Title: PS 16:1_18:1

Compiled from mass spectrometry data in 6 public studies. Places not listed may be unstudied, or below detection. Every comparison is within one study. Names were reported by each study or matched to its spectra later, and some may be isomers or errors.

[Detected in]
• whole adult (Drosophila melanogaster): 1 study
• HEK293T cells (Homo sapiens): 1 study
• breast cancer cell lines (Homo sapiens): 1 study
• alveolar macrophages (Mus musculus): 1 study

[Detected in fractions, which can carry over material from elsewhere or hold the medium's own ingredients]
• flight muscle, mitochondria (Drosophila melanogaster): 1 study
• brain, synaptic junctions (Mus musculus): 1 study

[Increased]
• mitochondria isolated from flight muscle of adult Drosophila melanogaster (5 days post-eclosion) | muscle PSS overexpression vs driver control | 2.4× (n=3)